TG 58:9

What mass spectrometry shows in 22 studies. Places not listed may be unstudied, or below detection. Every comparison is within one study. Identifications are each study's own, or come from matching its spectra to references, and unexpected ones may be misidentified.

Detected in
- blood plasma (Homo sapiens): 6 studies
- young adult (Caenorhabditis elegans): 1 study
- cultured cells (Emiliania huxleyi): 1 study
- blood plasma (Gadus morhua): 1 study
- peripheral blood mononuclear cells (Homo sapiens): 1 study
- blood (Homo sapiens): 1 study
- breast milk (Homo sapiens): 1 study
- SH-SY5Y cells (Homo sapiens): 1 study
- esophageal squamous cell carcinoma cells (Homo sapiens): 1 study
- blood serum (Homo sapiens): 1 study
- OVCAR-8 cells (Homo sapiens): 1 study
- monocyte-derived macrophages (Homo sapiens with Mycobacterium tuberculosis): 1 study
- gastrocnemius muscle (Mus musculus): 1 study
- heart (Mus musculus): 1 study
- blood plasma (Mus musculus): 1 study
- brown adipose tissue (Mus musculus): 1 study
- liver (Mus musculus): 1 study
- ocean water column (microbial community): 1 study

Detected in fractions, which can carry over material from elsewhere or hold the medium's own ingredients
- liver, microsomes (Gadus morhua): 1 study
- blood plasma, very-low-density lipoproteins (Homo sapiens): 1 study

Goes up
- high-fat diet vs chow, ob/ob [blood plasma of male C57BL/6J background mice]: 3.8-fold (n=7)
- day 7 thrombopoietin culture vs freshly isolated day 0 [megakaryocytes from bone marrow of C57BL/6J mice]: 9.2-fold (n=3)

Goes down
- ob/ob vs wild type, both on chow diet [blood plasma of male C57BL/6J background mice]: 3.2-fold (n=7)
- MMD re-expression vs empty vector, both in MMD knockout [human OVCAR-8 ovarian carcinoma cells]: 1.7-fold (n=3)